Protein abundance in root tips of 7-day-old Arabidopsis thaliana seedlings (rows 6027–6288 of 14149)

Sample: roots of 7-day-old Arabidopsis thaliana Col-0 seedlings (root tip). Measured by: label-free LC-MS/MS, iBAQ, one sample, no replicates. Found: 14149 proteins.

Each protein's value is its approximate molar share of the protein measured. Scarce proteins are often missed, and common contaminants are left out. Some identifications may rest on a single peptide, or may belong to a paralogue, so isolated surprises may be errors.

| rank | symbol | protein | share (ppm) |
| --- | --- | --- | --- |
| 6027 | At2g44970 | Uncharacterized protein At2g44970 | 10 |
| 6028 | STY13 | Serine/threonine-protein kinase STY13 | 10 |
| 6029 | DIT2-2 | Dicarboxylate transporter 2.2, chloroplastic | 10 |
| 6030 | SYCO | Cysteine--tRNA ligase, chloroplastic/mitochondrial | 10 |
| 6031 | GATA28 | GATA transcription factor 28 | 10 |
| 6032 | HIR2 | Hypersensitive-induced response protein 2 | 10 |
| 6033 | FTSH12 | ATP-dependent zinc metalloprotease FTSH 12, chloroplastic | 10 |
| 6034 | CAN1 | Staphylococcal-like nuclease CAN1 | 10 |
| 6035 | RGLG2 | E3 ubiquitin-protein ligase RGLG2 | 10 |
| 6036 | NEDP1 | NEDD8-specific protease 1 | 10 |
| 6037 | AT5G11720 |  | 10 |
| 6038 | At3g51090 | Coiled-coil 90B-like protein (DUF1640) | 10 |
| 6039 | AT3G52230 |  | 10 |
| 6040 | GNAT9 | GCN5-related N-acetyltransferase 9 | 10 |
| 6041 | PYL5 | Abscisic acid receptor PYL5 | 10 |
| 6042 | At4g20720 | GD3B | 10 |
| 6043 | SDH4 | Succinate dehydrogenase subunit 4, mitochondrial | 10 |
| 6044 | LACS2 | Long chain acyl-CoA synthetase 2 | 10 |
| 6045 | At1g08940 | Phosphoglycerate mutase-like protein AT74H | 10 |
| 6046 | DRB1 | Double-stranded RNA-binding protein 1 | 10 |
| 6047 | At1g73200 | SMP-LTD domain-containing protein | 10 |
| 6048 | RABA4C | Ras-related protein RABA4c | 10 |
| 6049 | TUBA6 | Tubulin alpha-6 chain | 10 |
| 6050 | At4g35930 | F-box protein At4g35930 | 10 |
| 6051 | At1g32730 | Electron carrier/iron ion-binding protein | 10 |
| 6052 | At2g24990 | Serine/threonine-protein kinase RIO1 | 10 |
| 6053 | GRXS6 | Monothiol glutaredoxin-S6 | 10 |
| 6054 | SLD1 | Delta(8)-fatty-acid desaturase 1 | 10 |
| 6055 | PAH1 | Phosphatidate phosphatase PAH1 | 10 |
| 6056 | MED19A | Mediator of RNA polymerase II transcription subunit 19a | 10 |
| 6057 | PBS1 | Serine/threonine-protein kinase PBS1 | 10 |
| 6058 | At5g37590 | Tetratricopeptide repeat (TPR)-like superfamily protein | 10 |
| 6059 | At3g60360 | Probable U3 small nucleolar RNA-associated protein 11 | 10 |
| 6060 | At3g47200 | UPF0481 protein At3g47200 | 10 |
| 6061 | ACH2 | Acyl-CoA hydrolase 2 | 10 |
| 6062 | At1g30440 | BTB/POZ domain-containing protein At1g30440 | 10 |
| 6063 | PME25 | Probable pectinesterase/pectinesterase inhibitor 25 | 10 |
| 6064 | PSD | Exportin-T | 10 |
| 6065 | PDL2 | Pterin-4-alpha-carbinolamine dehydratase 2, mitochondrial | 10 |
| 6066 | At4g10620 | Uncharacterized protein | 10 |
| 6067 | ADF8 | Actin-depolymerizing factor 8 | 10 |
| 6068 | ATG5 | Autophagy protein 5 | 10 |
| 6069 | At5g38200 | Uncharacterized protein | 10 |
| 6070 | RTNLB8 | Reticulon-like protein B8 | 10 |
| 6071 | AT3G56750 |  | 10 |
| 6072 | At1g44960 | SNARE associated Golgi protein family | 10 |
| 6073 | At1g67320 | Probable DNA primase large subunit | 10 |
| 6074 | VPS28-1 | Vacuolar protein sorting-associated protein 28 homolog 1 | 10 |
| 6075 | SEC16B | Protein transport protein SEC16B homolog | 10 |
| 6076 | At4g10440 | Probable methyltransferase PMT17 | 10 |
| 6077 | UGT74F1 | Flavonol 7-O-beta-glucosyltransferase UGT74F1 | 10 |
| 6078 | FDM1 | Factor of DNA methylation 1 | 10 |
| 6079 | ARL8C | ADP-ribosylation factor-like protein 8c | 10 |
| 6080 | ATEXO70E1 |  | 10 |
| 6081 | At4g14145 | At4g14145 | 10 |
| 6082 | PME61 | Probable pectinesterase/pectinesterase inhibitor 61 | 10 |
| 6083 | At2g28990 | Probable leucine-rich repeat receptor-like protein kinase At2g28990 | 10 |
| 6084 | At1g08050 | T6D22.13 | 10 |
| 6085 | SKIP22 | F-box protein SKIP22 | 10 |
| 6086 | ycf2-A | Protein Ycf2 | 10 |
| 6087 | UBC29 | Ubiquitin-conjugating enzyme E2 29 | 10 |
| 6088 | At1g04350 | 1-aminocyclopropane-1-carboxylate oxidase homolog 6 | 10 |
| 6089 | CDKB2-1 | Cyclin-dependent kinase B2-1 | 9.9 |
| 6090 | At1g34750 | Probable protein phosphatase 2C 10 | 9.9 |
| 6091 | At5g53770 | polynucleotide adenylyltransferase | 9.9 |
| 6092 | RPL13AC | Large ribosomal subunit protein uL13x | 9.9 |
| 6093 | At1g01920 | SET domain-containing protein | 9.9 |
| 6094 | AHL | 3',5'-bisphosphate nucleotidase AHL | 9.9 |
| 6095 | At3g25580 | Thioredoxin domain-containing protein | 9.9 |
| 6096 | At1g48950 | Uncharacterized protein | 9.9 |
| 6097 | AHK4 | Histidine kinase 4 | 9.9 |
| 6098 | At1g32220 | Uncharacterized protein At1g32220, chloroplastic | 9.9 |
| 6099 | At1g60640 | Stress response protein | 9.9 |
| 6100 | PYL4 | Abscisic acid receptor PYL4 | 9.9 |
| 6101 | MAG2 | RINT1-like protein MAG2 | 9.9 |
| 6102 | KIN14J | Kinesin-like protein KIN-14J | 9.9 |
| 6103 | At5g11960 | Probable magnesium transporter NIPA9 | 9.9 |
| 6104 | At3g22220 | HAT transposon superfamily | 9.9 |
| 6105 | LAP3 | Leucine aminopeptidase 3, chloroplastic | 9.9 |
| 6106 | At4g37330 | Cytochrome P450 like protein | 9.9 |
| 6107 | MKP1 | Protein-tyrosine-phosphatase MKP1 | 9.8 |
| 6108 | BIM2 | Transcription factor BIM2 | 9.8 |
| 6109 | At4g27400 | Late embryogenesis abundant (LEA) protein-like protein | 9.8 |
| 6110 | HPGT2 | Hydroxyproline O-galactosyltransferase HPGT2 | 9.8 |
| 6111 | At1g12500 | Probable sugar phosphate/phosphate translocator At1g12500 | 9.8 |
| 6112 | WSD4 | Wax ester synthase/diacylglycerol acyltransferase 4 | 9.8 |
| 6113 | PCO4 | Plant cysteine oxidase 4 | 9.8 |
| 6114 | HMG2 | 3-hydroxy-3-methylglutaryl-coenzyme A reductase 2 | 9.8 |
| 6115 | CYP71B23 | Cytochrome P450 71B23 | 9.8 |
| 6116 | PSS1 | CDP-diacylglycerol--serine O-phosphatidyltransferase 1 | 9.8 |
| 6117 | At3g14090 | Exocyst subunit Exo70 family protein | 9.8 |
| 6118 | GK3 | Guanylate kinase 3, chloroplastic | 9.8 |
| 6119 | CDC48C | Cell division control protein 48 homolog C | 9.8 |
| 6120 | At2g37510 | RNA-binding (RRM/RBD/RNP motifs) family protein | 9.8 |
| 6121 | At5g54830 | Cytochrome b561, DM13 and DOMON domain-containing protein At5g54830 | 9.8 |
| 6122 | At3g27610 | At3g27610 | 9.8 |
| 6123 | UBP5 | Ubiquitin carboxyl-terminal hydrolase 5 | 9.8 |
| 6124 | SCL33 | Serine/arginine-rich SC35-like splicing factor SCL33 | 9.8 |
| 6125 | At2g39440 | Ribonuclease H2 subunit C-like protein | 9.8 |
| 6126 | GFT1 | GDP-fucose transporter 1 | 9.8 |
| 6127 | At3g57790 | Pectin lyase-like superfamily protein | 9.8 |
| 6128 | At1g54890 | Uncharacterized protein At1g54890 | 9.8 |
| 6129 | ATL48 | RING-H2 finger protein ATL48 | 9.8 |
| 6130 | APUM5 | Pumilio homolog 5 | 9.8 |
| 6131 | APT2 | Adenine phosphoribosyltransferase 2 | 9.8 |
| 6132 | At1g53400 | AT1G53400 protein | 9.8 |
| 6133 | At1g31760 | DM2 domain-containing protein | 9.8 |
| 6134 | At5g11600 | Uncharacterized protein At5g11600 | 9.8 |
| 6135 | At1g03140 | Pre-mRNA-splicing factor 18 | 9.7 |
| 6136 | ZDP | Polynucleotide 3'-phosphatase ZDP | 9.7 |
| 6137 | AT1G77420 |  | 9.7 |
| 6138 | At5g13200 | GEM-like protein 5 | 9.7 |
| 6139 | At3g48460 | GDSL esterase/lipase At3g48460 | 9.7 |
| 6140 | UTR2 | UDP-galactose/UDP-glucose transporter 2 | 9.7 |
| 6141 | CHMP1A | ESCRT-related protein CHMP1A | 9.7 |
| 6142 | At2g34050 | ATP synthase mitochondrial F1 complex assembly factor 1 | 9.7 |
| 6143 | At5g59730 | Exocyst subunit Exo70 family protein | 9.7 |
| 6144 | At2g25770 | Polyketide cyclase/dehydrase and lipid transport superfamily protein | 9.7 |
| 6145 | DGK7 | Diacylglycerol kinase 7 | 9.7 |
| 6146 | At1g48650 | DExH-box ATP-dependent RNA helicase DExH3 | 9.7 |
| 6147 | At1g05205 | Hexokinase-1 protein | 9.7 |
| 6148 | CAPH | Condensin complex subunit 2 | 9.7 |
| 6149 | SBT2.4 | Subtilisin-like protease SBT2.4 | 9.7 |
| 6150 | TGH | G patch domain-containing protein TGH | 9.7 |
| 6151 | At1g13000 | Transmembrane protein, putative (DUF707) | 9.7 |
| 6152 | At3g45620 | Transducin/WD40 repeat-like superfamily protein | 9.7 |
| 6153 | HSD3 | 11-beta-hydroxysteroid dehydrogenase-like 3 | 9.7 |
| 6154 | GUX5 | Putative UDP-glucuronate:xylan alpha-glucuronosyltransferase 5 | 9.7 |
| 6155 | At5g14120 | (thale cress) hypothetical protein | 9.7 |
| 6156 | LOG2 | Probable E3 ubiquitin-protein ligase LOG2 | 9.7 |
| 6157 | ISA3 | Isoamylase 3, chloroplastic | 9.6 |
| 6158 | At5g58370 | EngB-type G domain-containing protein | 9.6 |
| 6159 | CYP72A14 | Cytochrome P450 72A14 | 9.6 |
| 6160 | At3g11230 | Protein yippee-like At3g11230 | 9.6 |
| 6161 | PAD4 | Lipase-like PAD4 | 9.6 |
| 6162 | XI-E | Myosin-11 | 9.6 |
| 6163 | NIFU2 | NifU-like protein 2, chloroplastic | 9.6 |
| 6164 | At5g54855 | AT1g27100/T7N9_16 | 9.6 |
| 6165 | At1g06840 | Probable LRR receptor-like serine/threonine-protein kinase At1g06840 | 9.6 |
| 6166 | At1g13190 | F3F19.21 protein | 9.6 |
| 6167 | TBL32 | Protein trichome birefringence-like 32 | 9.6 |
| 6168 | At5g65250 | Transmembrane protein | 9.6 |
| 6169 | At3g24180 | Non-lysosomal glucosylceramidase | 9.6 |
| 6170 | RUS6 | Protein root UVB sensitive 6 | 9.6 |
| 6171 | AT5G11850 |  | 9.6 |
| 6172 | ALA2 | Phospholipid-transporting ATPase 2 | 9.6 |
| 6173 | At4g01140 | At4g01140 | 9.6 |
| 6174 | FIP2 | FH protein interacting protein FIP2 | 9.6 |
| 6175 | At2g26110 | Uncharacterized protein At2g26110 | 9.6 |
| 6176 | KIN5D | Kinesin-like protein KIN-5D | 9.6 |
| 6177 | PLA1 | Phospholipase A I | 9.6 |
| 6178 | EYA | Protein phosphatase EYA | 9.6 |
| 6179 | At5g09480 | Uncharacterized protein | 9.6 |
| 6180 | At2g41945 | (thale cress) hypothetical protein | 9.6 |
| 6181 | RRP44A | Exosome complex exonuclease RRP44 homolog A | 9.5 |
| 6182 | FTSH9 | ATP-dependent zinc metalloprotease FTSH 9, chloroplastic | 9.5 |
| 6183 | TFCC | Tubulin-folding cofactor C | 9.5 |
| 6184 | SBT2.2 | Subtilisin-like protease SBT2.2 | 9.5 |
| 6185 | At2g28310 | Trimethylguanosine synthase (DUF707) | 9.5 |
| 6186 | ACA9 | Calcium-transporting ATPase 9, plasma membrane-type | 9.5 |
| 6187 | NET1D | Protein NETWORKED 1D | 9.5 |
| 6188 | At5g13260 | Coiled-coil domain-containing protein SCD2 | 9.5 |
| 6189 | At4g22850 | SNARE associated Golgi protein family | 9.5 |
| 6190 | At2g27900 | AT2G27900 protein | 9.5 |
| 6191 | At5g59490 | At5g59490 | 9.5 |
| 6192 | AP2 | Floral homeotic protein APETALA 2 | 9.5 |
| 6193 | MKK4 | Mitogen-activated protein kinase kinase 4 | 9.5 |
| 6194 | At4g35320 | (thale cress) hypothetical protein | 9.5 |
| 6195 | URGT1 | UDP-rhamnose/UDP-galactose transporter 1 | 9.5 |
| 6196 | MBD4 | Methyl-CpG-binding domain-containing protein 4 | 9.5 |
| 6197 | NSUN5 | 25S rRNA (cytosine-C(5))-methyltransferase NSUN5 | 9.5 |
| 6198 | At5g25080 | Nuclear nucleic acid-binding protein C1D | 9.5 |
| 6199 | ATR3 | NADPH-dependent diflavin oxidoreductase 1 | 9.5 |
| 6200 | RABC2A | Ras-related protein RABC2a | 9.5 |
| 6201 | VSR3 | Vacuolar-sorting receptor 3 | 9.5 |
| 6202 | At1g54920 | Uncharacterized protein At1g54920 | 9.5 |
| 6203 | At1g62730 | At1g62730 | 9.5 |
| 6204 | At4g37020 | Uncharacterized protein | 9.5 |
| 6205 | SAP7 | Zinc finger A20 and AN1 domain-containing stress-associated protein 7 | 9.5 |
| 6206 | At1g73460 | Uncharacterized protein At1g73460 | 9.4 |
| 6207 | SGS3 | Protein SUPPRESSOR OF GENE SILENCING 3 | 9.4 |
| 6208 | At5g38960 | Putative germin-like protein subfamily 1 member 12 | 9.4 |
| 6209 | LOH1 | Ceramide synthase LOH1 | 9.4 |
| 6210 | rps5 | Small ribosomal subunit protein uS5c | 9.4 |
| 6211 | At5g05570 | V-SNARE coiled-coil homology domain-containing protein | 9.4 |
| 6212 | CBSDUF6 | DUF21 domain-containing protein At4g33700 | 9.4 |
| 6213 | RID1 | Pre-mRNA-splicing factor ATP-dependent RNA helicase DEAH10 | 9.4 |
| 6214 | NDA2 | Internal alternative NAD(P)H-ubiquinone oxidoreductase A2, mitochondrial | 9.4 |
| 6215 | At1g28670 | GDSL esterase/lipase At1g28670 | 9.4 |
| 6216 | ABCB20 | ABC transporter B family member 20 | 9.4 |
| 6217 | At1g44770 | At1g44770 | 9.4 |
| 6218 | CHR24 | Protein CHROMATIN REMODELING 24 | 9.4 |
| 6219 | At2g44560 | Endoglucanase 14 | 9.4 |
| 6220 | JAL44 | Jacalin-related lectin 44 | 9.4 |
| 6221 | MSRB6 | Peptide methionine sulfoxide reductase B6 | 9.4 |
| 6222 | GRXS2 | Monothiol glutaredoxin-S2 | 9.4 |
| 6223 | ROS3 | Protein REPRESSOR OF SILENCING 3 | 9.4 |
| 6224 | XI-1 | Myosin-5 | 9.4 |
| 6225 | 5FCL | 5-formyltetrahydrofolate cyclo-ligase, mitochondrial | 9.4 |
| 6226 | At1g80720 | At1g80720 | 9.4 |
| 6227 | At2g43320 | (thale cress) hypothetical protein | 9.4 |
| 6228 | At2g18630 | UPF0496 protein At2g18630 | 9.4 |
| 6229 | At3g27770 | Transmembrane protein | 9.4 |
| 6230 | At3g25400 | dCTP pyrophosphatase 1 | 9.4 |
| 6231 | PRT1 | E3 ubiquitin-protein ligase PRT1 | 9.4 |
| 6232 | DBR4 | Double-stranded RNA-binding protein 4 | 9.4 |
| 6233 | UGE2 | UDP-glucose 4-epimerase 2 | 9.4 |
| 6234 | LKR/SDH | Alpha-aminoadipic semialdehyde synthase | 9.3 |
| 6235 | At3g62450 | (thale cress) hypothetical protein | 9.3 |
| 6236 | LCAT3 | Phospholipase A(1) LCAT3 | 9.3 |
| 6237 | ABCB28 | ABC transporter B family member 28 | 9.3 |
| 6238 | At4g16710 | (thale cress) hypothetical protein | 9.3 |
| 6239 | DMT1 | DNA (cytosine-5)-methyltransferase 1 | 9.3 |
| 6240 | MSI5 | WD-40 repeat-containing protein MSI5 | 9.3 |
| 6241 | At5g52950 | LIM domain protein | 9.3 |
| 6242 | MED25 | Mediator of RNA polymerase II transcription subunit 25 | 9.3 |
| 6243 | LCB2b | Long chain base biosynthesis protein 2b | 9.3 |
| 6244 | ADF4 | Actin-depolymerizing factor 4 | 9.3 |
| 6245 | At4g35150 | O-methyltransferase family protein | 9.3 |
| 6246 | At2g01070 | Lung seven transmembrane receptor family protein | 9.3 |
| 6247 | MTB | N6-adenosine-methyltransferase non-catalytic subunit MTB | 9.3 |
| 6248 | PUB44 | U-box domain-containing protein 44 | 9.3 |
| 6249 | At5g05360 | At5g05360 | 9.3 |
| 6250 | At1g71180 | Probable 3-hydroxyisobutyrate dehydrogenase-like 3, mitochondrial | 9.3 |
| 6251 | At1g80890 | (thale cress) hypothetical protein | 9.3 |
| 6252 | WDL4 | Protein WVD2-like 4 | 9.3 |
| 6253 | FPGS2 | Folylpolyglutamate synthase | 9.3 |
| 6254 | At4g16510 | YbaK/aminoacyl-tRNA synthetase-associated domain-containing protein | 9.3 |
| 6255 | At5g66550 | Maf-like protein | 9.3 |
| 6256 | At5g04520 | 3-oxoacyl-[acyl-carrier-protein] synthase-like protein | 9.3 |
| 6257 | BIG4 | Brefeldin A-inhibited guanine nucleotide-exchange protein 4 | 9.3 |
| 6258 | At4g14342 | Uncharacterized protein At4g14342 | 9.3 |
| 6259 | At5g26880 | AGL26 | 9.3 |
| 6260 | At2g21290 | Small ribosomal subunit protein bTHXm | 9.3 |
| 6261 | AT5G48650 |  | 9.3 |
| 6262 | At1g31020 | Thioredoxin O2, mitochondrial | 9.3 |
| 6263 | At3g18640 | Zinc finger CCCH domain-containing protein 38 | 9.3 |
| 6264 | LSM5 | Sm-like protein LSM5 | 9.3 |
| 6265 | BRM | ATP-dependent helicase BRM | 9.3 |
| 6266 | At4g11270 | Uncharacterized protein At4g11270 | 9.3 |
| 6267 | At1g27595 | Symplekin | 9.3 |
| 6268 | At2g05790 | glucan endo-1,3-beta-D-glucosidase | 9.3 |
| 6269 | MPK20 | Mitogen-activated protein kinase 20 | 9.3 |
| 6270 | NPF2.11 | Protein NRT1/ PTR FAMILY 2.11 | 9.3 |
| 6271 | ARID3 | AT-rich interactive domain-containing protein 3 | 9.2 |
| 6272 | PDP1 | PWWP domain-containing protein 1 | 9.2 |
| 6273 | NERD | Zinc finger CCCH domain-containing protein 19 | 9.2 |
| 6274 | MKK6 | Mitogen-activated protein kinase kinase 6 | 9.2 |
| 6275 | POLA | DNA polymerase alpha catalytic subunit | 9.2 |
| 6276 | SUVH9 | Histone-lysine N-methyltransferase family member SUVH9 | 9.2 |
| 6277 | At3g54980 | Pentatricopeptide repeat-containing protein At3g54980, mitochondrial | 9.2 |
| 6278 | ATJ16 | Chaperone protein dnaJ 16 | 9.2 |
| 6279 | At5g28830 | Calcium-binding EF hand family protein | 9.2 |
| 6280 | AMSH1 | AMSH-like ubiquitin thioesterase 1 | 9.2 |
| 6281 | SNL2 | Paired amphipathic helix protein Sin3-like 2 | 9.2 |
| 6282 | PRP1 | Proline-rich protein 1 | 9.2 |
| 6283 | NET4B | Protein NETWORKED 4B | 9.2 |
| 6284 | At3g15080 | RNA exonuclease 4 | 9.2 |
| 6285 | APUM3 | Pumilio homolog 3 | 9.2 |
| 6286 | AT1G07030 |  | 9.2 |
| 6287 | At4g23330 | BLOC-1-related complex subunit 6 C-terminal helix domain-containing protein | 9.2 |
| 6288 | At4g24760 | Alpha/beta-Hydrolases superfamily protein | 9.2 |